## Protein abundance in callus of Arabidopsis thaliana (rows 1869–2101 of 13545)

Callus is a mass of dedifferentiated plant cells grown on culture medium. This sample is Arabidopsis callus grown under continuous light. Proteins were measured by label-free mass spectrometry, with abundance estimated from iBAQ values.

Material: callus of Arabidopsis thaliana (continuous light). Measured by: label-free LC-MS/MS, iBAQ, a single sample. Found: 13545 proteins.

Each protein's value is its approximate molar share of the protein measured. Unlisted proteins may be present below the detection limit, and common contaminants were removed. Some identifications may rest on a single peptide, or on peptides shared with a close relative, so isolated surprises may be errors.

| rank | gene | protein name | share (ppm) |
| --- | --- | --- | --- |
| 1869 | NDA2 | Internal alternative NAD(P)H-ubiquinone oxidoreductase A2, mitochondrial | 93 |
| 1870 | CSN6B | COP9 signalosome complex subunit 6b | 93 |
| 1871 | GYRBM | DNA gyrase subunit B, mitochondrial | 93 |
| 1872 | SYP121 | Syntaxin-121 | 93 |
| 1873 | RPS3C | Small ribosomal subunit protein uS3x | 93 |
| 1874 | PCNA2 | Proliferating cell nuclear antigen 2 | 93 |
| 1875 | CSN6A | COP9 signalosome complex subunit 6a | 93 |
| 1876 | KIN2 | Stress-induced protein KIN2 | 93 |
| 1877 | TPR3 |  | 93 |
| 1878 | At4g11790 | Uncharacterized protein AT4g11790 | 93 |
| 1879 | CENH3 | Histone H3-like centromeric protein CENH3 | 93 |
| 1880 | AT3G56430 |  | 93 |
| 1881 | RBX1A | RING-box protein 1a | 93 |
| 1882 | At1g52670 | (thale cress) hypothetical protein | 92 |
| 1883 | At4g18030 | Probable methyltransferase PMT14 | 92 |
| 1884 | At1g21680 | DPP6 N-terminal domain-like protein | 92 |
| 1885 | At4g23885 | Uncharacterized protein | 92 |
| 1886 | At1g30700 | Berberine bridge enzyme-like 8 | 92 |
| 1887 | At2g05540 | AT2G05540 protein | 92 |
| 1888 | PER21 | Peroxidase 21 | 92 |
| 1889 | At5g38890 | At5g38890 | 92 |
| 1890 | At3g23300 | Probable methyltransferase PMT1 | 92 |
| 1891 | GSTU25 | Glutathione S-transferase U25 | 92 |
| 1892 | 2ODDC23.1 | Homoarginine-6-hydroxylase 2-ODD-C23.1 | 92 |
| 1893 | XTH23 | Probable xyloglucan endotransglucosylase/hydrolase protein 23 | 92 |
| 1894 | DWF5 | 7-dehydrocholesterol reductase | 92 |
| 1895 | SKIP | SNW/SKI-interacting protein | 91 |
| 1896 | BSL2 | Serine/threonine-protein phosphatase BSL2 | 91 |
| 1897 | AT5G66860 |  | 91 |
| 1898 | ATARFC1 |  | 91 |
| 1899 | HOL3 | Probable thiol methyltransferase 2 | 91 |
| 1900 | RPL2-N | Large ribosomal subunit protein uL2mz, N-terminal part | 91 |
| 1901 | ACX2 | Acyl-coenzyme A oxidase 2, peroxisomal | 91 |
| 1902 | CYCLASE2 | Cyclase-like protein 2 | 91 |
| 1903 | UGT73B3 | UDP-glycosyltransferase 73B3 | 91 |
| 1904 | TRM112A | Multifunctional methyltransferase subunit TRM112 homolog A | 91 |
| 1905 | At4g27740 | Protein yippee-like At4g27740 | 91 |
| 1906 | At3g01520 | Universal stress protein A-like protein | 91 |
| 1907 | At3g08943 | ARM repeat superfamily protein | 90 |
| 1908 | DAPB2 | 4-hydroxy-tetrahydrodipicolinate reductase 2, chloroplastic | 90 |
| 1909 | CP31A | 31 kDa ribonucleoprotein, chloroplastic | 90 |
| 1910 | PUX4 | Plant UBX domain-containing protein 4 | 90 |
| 1911 | AT4G15450 |  | 90 |
| 1912 | TIP1-1 | Aquaporin TIP1-1 | 90 |
| 1913 | ChiC | Class V chitinase | 90 |
| 1914 | PIP1.4 | Probable aquaporin PIP1-4 | 90 |
| 1915 | At4g15390 | HSR201 like protein | 90 |
| 1916 | At2g31060 | Putative GTP-binding protein | 90 |
| 1917 | RANGAP2 | RAN GTPase-activating protein 2 | 90 |
| 1918 | P4H7 | Probable prolyl 4-hydroxylase 7 | 90 |
| 1919 | UGT89B1 | Flavonol 3-O-glucosyltransferase UGT89B1 | 89 |
| 1920 | At5g28740 | Uncharacterized protein | 89 |
| 1921 | BOP1 | Ribosome biogenesis protein BOP1 homolog | 89 |
| 1922 | ALDH3H1 | Aldehyde dehydrogenase family 3 member H1 | 89 |
| 1923 | NSN1 | Guanine nucleotide-binding protein-like NSN1 | 89 |
| 1924 | PAE2 | Proteasome subunit alpha type-5-B | 89 |
| 1925 | URH2 | Probable uridine nucleosidase 2 | 89 |
| 1926 | At4g10050 | Protein phosphatase methylesterase 1 | 89 |
| 1927 | ECT1 | YTH domain-containing protein ECT1 | 89 |
| 1928 | At5g16040 | At5g16040 | 89 |
| 1929 | At5g62930 | GDSL esterase/lipase At5g62930 | 89 |
| 1930 | At5g53620 | DUF7725 domain-containing protein | 89 |
| 1931 | RTNLB3 | Reticulon-like protein B3 | 89 |
| 1932 | CRT3 | Calreticulin-3 | 89 |
| 1933 | RRP41L | Exosome complex component RRP41-like | 88 |
| 1934 | MPK3 | Mitogen-activated protein kinase 3 | 88 |
| 1935 | At1g26550 | Peptidyl-prolyl cis-trans isomerase | 88 |
| 1936 | RPL10A | Large ribosomal subunit protein uL16z | 88 |
| 1937 | REM19 | B3 domain-containing protein REM19 | 88 |
| 1938 | At1g33030 | O-methyltransferase family protein | 88 |
| 1939 | UPL2 | E3 ubiquitin-protein ligase UPL2 | 88 |
| 1940 | NUP62 | Nuclear pore complex protein NUP62 | 88 |
| 1941 | UAH | Ureidoglycolate hydrolase | 88 |
| 1942 | At1g60080 | Ribosomal RNA-processing protein 43 | 88 |
| 1943 | HEN2 | DExH-box ATP-dependent RNA helicase DExH10 | 88 |
| 1944 | RRP46 | Exosome complex exonuclease RRP46 homolog | 88 |
| 1945 | At4g08350 | Putative transcription elongation factor SPT5 homolog 1 | 88 |
| 1946 | At1g76140 | Prolyl endopeptidase | 88 |
| 1947 | UPF1 | Regulator of nonsense transcripts 1 homolog | 87 |
| 1948 | CDKA-1 | Cyclin-dependent kinase A-1 | 87 |
| 1949 | DEGP9 | Protease Do-like 9 | 87 |
| 1950 | At1g27350 | At1g27330 | 87 |
| 1951 | SPMS | Spermine synthase | 87 |
| 1952 | ABCB25 | ABC transporter B family member 25, mitochondrial | 87 |
| 1953 | At1g05350 | Ubiquitin-like modifier-activating enzyme 5 | 87 |
| 1954 | At1g22510 | E3 ubiquitin-protein ligase RNF170 | 87 |
| 1955 | At3g20790 | NAD(P)-binding Rossmann-fold superfamily protein | 87 |
| 1956 | At5g19100 | Eukaryotic aspartyl protease family protein | 87 |
| 1957 | FLA2 | Fasciclin-like arabinogalactan protein 2 | 87 |
| 1958 | At1g53760 | (thale cress) hypothetical protein | 87 |
| 1959 | RPS15D | Small ribosomal subunit protein uS19x | 87 |
| 1960 | RPL7A | Large ribosomal subunit protein uL30z | 86 |
| 1961 | ACX3 | Acyl-coenzyme A oxidase 3, peroxisomal | 86 |
| 1962 | At3g04600 | Tryptophan--tRNA ligase, cytoplasmic | 86 |
| 1963 | At1g10580 | Pre-mRNA-processing factor 17 | 86 |
| 1964 | CHI1 | Chalcone--flavanone isomerase 1 | 86 |
| 1965 | At5g07340 | Calnexin homolog 2 | 86 |
| 1966 | CSN1 | COP9 signalosome complex subunit 1 | 86 |
| 1967 | At3g52990 | Pyruvate kinase | 86 |
| 1968 | At5g61220 | (thale cress) hypothetical protein | 86 |
| 1969 | At1g80480 | CobW C-terminal domain-containing protein | 86 |
| 1970 | At4g02340 | soluble epoxide hydrolase | 86 |
| 1971 | LTPG6 | Non-specific lipid transfer protein GPI-anchored 6 | 86 |
| 1972 | SLY1 | SEC1 family transport protein SLY1 | 86 |
| 1973 | BGLU44 | Beta-glucosidase 44 | 86 |
| 1974 | CAR7 | Protein C2-DOMAIN ABA-RELATED 7 | 86 |
| 1975 | GAMMA-ADR | AP-1 complex subunit gamma-1 | 86 |
| 1976 | SUN2 | SUN domain-containing protein 2 | 86 |
| 1977 | At1g21900 | Transmembrane emp24 domain-containing protein p24delta5 | 85 |
| 1978 | At5g55610 | Isopentenyl-diphosphate delta-isomerase | 85 |
| 1979 | At1g64650 | Molybdate-anion transporter | 85 |
| 1980 | GWD1 | Alpha-glucan water dikinase 1, chloroplastic | 85 |
| 1981 | BSL1 | Serine/threonine-protein phosphatase BSL1 | 85 |
| 1982 | B''GAMMA | Probable serine/threonine protein phosphatase 2A regulatory subunit B''gamma | 85 |
| 1983 | CLPB3 | Chaperone protein ClpB3, chloroplastic | 85 |
| 1984 | At1g07360 | Zinc finger CCCH domain-containing protein 4 | 85 |
| 1985 | NRPB1 | DNA-directed RNA polymerase II subunit RPB1 | 84 |
| 1986 | At5g13030 | Selenoprotein O | 84 |
| 1987 | SCPL46 | Serine carboxypeptidase-like 46 | 84 |
| 1988 | PVA12 | Vesicle-associated protein 1-2 | 84 |
| 1989 | CUL1 | Cullin-1 | 84 |
| 1990 | CuAOgamma2 | Amine oxidase [copper-containing] gamma 2 | 84 |
| 1991 | At5g57700 | Sialidase domain-containing protein | 84 |
| 1992 | CEL1 | Endoglucanase 8 | 84 |
| 1993 | SHL | Chromatin remodeling protein SHL | 84 |
| 1994 | At4g32130 | ER membrane protein complex subunit 7 homolog | 84 |
| 1995 | SBP2 | Selenium-binding protein 2 | 84 |
| 1996 | AT5G19290 |  | 84 |
| 1997 | CEL5 | Endoglucanase 3 | 84 |
| 1998 | At2g24420 | AT2G24420 protein | 84 |
| 1999 | At1g77550 | At1g77550 | 84 |
| 2000 | MAP65-1 | 65-kDa microtubule-associated protein 1 | 84 |
| 2001 | AP1M2 | AP-1 complex subunit mu-2 | 84 |
| 2002 | HISN8 | Histidinol dehydrogenase, chloroplastic | 84 |
| 2003 | UBC13 | Ubiquitin-conjugating enzyme E2 13 | 84 |
| 2004 | BIG5 | Brefeldin A-inhibited guanine nucleotide-exchange protein 5 | 83 |
| 2005 | IDH6 | Isocitrate dehydrogenase [NAD] catalytic subunit 6, mitochondrial | 83 |
| 2006 | At3g53490 | Uncharacterized protein At3g53490 | 83 |
| 2007 | CPSF73-I | Cleavage and polyadenylation specificity factor subunit 3-I | 83 |
| 2008 | At5g23535 | (thale cress) hypothetical protein | 83 |
| 2009 | At2g04900 | Transmembrane protein 256 homolog | 83 |
| 2010 | RRA3 | Arabinosyltransferase RRA3 | 83 |
| 2011 | MRPL11 |  | 83 |
| 2012 | ROSY1 | MD-2-related lipid-recognition protein ROSY1 | 83 |
| 2013 | LSM6B | Sm-like protein LSM36B | 83 |
| 2014 | At3g45190 | SIT4 phosphatase-associated family protein | 83 |
| 2015 | At3g62310 | Probable pre-mRNA-splicing factor ATP-dependent RNA helicase DEAH2 | 83 |
| 2016 | SCPL20 | Serine carboxypeptidase-like 20 | 83 |
| 2017 | At1g06760 | Histone H1.1 | 83 |
| 2018 | At2g35736 | Uncharacterized protein | 83 |
| 2019 | PHOS32 | Universal stress protein PHOS32 | 83 |
| 2020 | At3g13160 | Small ribosomal subunit protein mS79 (rPPR3b) | 83 |
| 2021 | At2g22400 | Uncharacterized protein At2g22400 | 83 |
| 2022 | TMN8 | Transmembrane 9 superfamily member 8 | 83 |
| 2023 | IPMS1 | 2-isopropylmalate synthase 1, chloroplastic | 83 |
| 2024 | At1g22280 | Probable protein phosphatase 2C 9 | 83 |
| 2025 | SAM2 | S-adenosylmethionine synthase 2 | 83 |
| 2026 | HLB1 | Protein HLB1 | 83 |
| 2027 | CAD4 | Cinnamyl alcohol dehydrogenase 4 | 83 |
| 2028 | At5g02740 | Uncharacterized protein At5g02740 | 82 |
| 2029 | At5g19485 | Translation initiation factor eIF2B subunit gamma | 82 |
| 2030 | At2g03820 | 60S ribosomal export protein NMD3 | 82 |
| 2031 | At3g07320 | glucan endo-1,3-beta-D-glucosidase | 82 |
| 2032 | EIF(ISO)4E | Eukaryotic translation initiation factor isoform 4E | 82 |
| 2033 | KPNB1 | Importin subunit beta-1 | 82 |
| 2034 | AK1 | Aspartokinase 1, chloroplastic | 82 |
| 2035 | At5g03460 | (thale cress) hypothetical protein | 82 |
| 2036 | TMN11 | Transmembrane 9 superfamily member 11 | 82 |
| 2037 | GCD1 | Small ribosomal subunit protein mS75 | 82 |
| 2038 | FACE1 | CAAX prenyl protease 1 homolog | 82 |
| 2039 | ILA | Protein ILITYHIA | 82 |
| 2040 | LSM4 | Sm-like protein LSM4 | 82 |
| 2041 | AT3G07750 |  | 82 |
| 2042 | AT4G15020 |  | 82 |
| 2043 | At4g16800 | Probable enoyl-CoA hydratase 2, mitochondrial | 82 |
| 2044 | At5g25770 | Alpha/beta-Hydrolases superfamily protein | 81 |
| 2045 | At2g16930 | 50S ribosomal protein L27 | 81 |
| 2046 | TOPP2 | Serine/threonine-protein phosphatase PP1 isozyme 2 | 81 |
| 2047 | PHS1 | Alpha-glucan phosphorylase 1 | 81 |
| 2048 | At1g18270 | Ketose-bisphosphate aldolase class-II family protein | 81 |
| 2049 | At3g58660 | (thale cress) hypothetical protein | 81 |
| 2050 | RHD3 | Protein ROOT HAIR DEFECTIVE 3 | 81 |
| 2051 | PGMP | Phosphoglucomutase, chloroplastic | 81 |
| 2052 | FC1 | Ferrochelatase-1, chloroplastic/mitochondrial | 81 |
| 2053 | AAP19-1 | AP-1 complex subunit sigma-1 | 81 |
| 2054 | APT3 | Adenine phosphoribosyltransferase 3 | 81 |
| 2055 | CPSF100 | Cleavage and polyadenylation specificity factor subunit 2 | 81 |
| 2056 | CRRSP57 | Cysteine-rich repeat secretory protein 57 | 81 |
| 2057 | CYB561A | Transmembrane ascorbate ferrireductase 1 | 81 |
| 2058 | At1g80930 | At1g80930/F23A5_23 | 81 |
| 2059 | UGD3 | UDP-glucose 6-dehydrogenase 3 | 80 |
| 2060 | GLP9 | Germin-like protein subfamily 1 member 8 | 80 |
| 2061 | ASA2 | Anthranilate synthase alpha subunit 2, chloroplastic | 80 |
| 2062 | At4g00090 | AT4g00090/F6N15_8 | 80 |
| 2063 | At4g18440 | Adenylosuccinate lyase | 80 |
| 2064 | At5g08160 | non-specific serine/threonine protein kinase | 80 |
| 2065 | ABF3 | ABSCISIC ACID-INSENSITIVE 5-like protein 6 | 80 |
| 2066 | At5g23890 | AT5G23890 protein | 80 |
| 2067 | ALDH2C4 | Aldehyde dehydrogenase family 2 member C4 | 80 |
| 2068 | At1g09870 | Multiple inositol polyphosphate phosphatase 1 | 80 |
| 2069 | LLP | Lectin-like protein | 80 |
| 2070 | RLK902 | Probable inactive receptor kinase RLK902 | 80 |
| 2071 | At2g38770 | Uncharacterized protein At2g38770 | 80 |
| 2072 | At1g30070 | Calcyclin-binding protein | 79 |
| 2073 | TIM8 | Mitochondrial import inner membrane translocase subunit TIM8 | 79 |
| 2074 | At1g64880 | S5 DRBM domain-containing protein | 79 |
| 2075 | At4g29690 | At4g29690 | 79 |
| 2076 | RH6 | DEAD-box ATP-dependent RNA helicase 6 | 79 |
| 2077 | VSR1 | Vacuolar-sorting receptor 1 | 79 |
| 2078 | LRR-RLK | Probable leucine-rich repeat receptor-like serine/threonine-protein kinase At3g14840 | 79 |
| 2079 | At1g26460 | Pentatricopeptide repeat-containing protein At1g26460, mitochondrial | 79 |
| 2080 | At3g13940 | DNA binding / DNA-directed RNA polymerase | 79 |
| 2081 | BCE2 | Lipoamide acyltransferase component of branched-chain alpha-keto acid dehydrogenase complex, mitochondrial | 79 |
| 2082 | AER | NADPH-dependent oxidoreductase 2-alkenal reductase | 79 |
| 2083 | ABH1 | Nuclear cap-binding protein subunit 1 | 79 |
| 2084 | NUP93A | Nuclear pore complex protein NUP93A | 79 |
| 2085 | RBP47C | Polyadenylate-binding protein RBP47C | 79 |
| 2086 | At5g45670 | GDSL esterase/lipase At5g45670 | 79 |
| 2087 | PAP1 | Probable plastid-lipid-associated protein 1, chloroplastic | 79 |
| 2088 | AT5G64670 |  | 79 |
| 2089 | RCE1 | NEDD8-conjugating enzyme Ubc12 | 79 |
| 2090 | AT5G48650 |  | 79 |
| 2091 | MLP28 | MLP-like protein 28 | 79 |
| 2092 | ACLA-1 | ATP-citrate synthase alpha chain protein 1 | 79 |
| 2093 | At1g76810 | Translation initiation factor IF-2 like protein | 78 |
| 2094 | ENODL19 | Early nodulin-like protein 19 | 78 |
| 2095 | ECI2 | Enoyl-CoA delta isomerase 2, peroxisomal | 78 |
| 2096 | At4g12130 | Putative transferase At4g12130, mitochondrial | 78 |
| 2097 | BXL1 | Beta-D-xylosidase 1 | 78 |
| 2098 | BSK1 | Serine/threonine-protein kinase BSK1 | 78 |
| 2099 | PGL3 | 6-phosphogluconolactonase 3, chloroplastic | 78 |
| 2100 | AT1G74910 |  | 78 |
| 2101 | GLO5 | Glycolate oxidase 3 | 78 |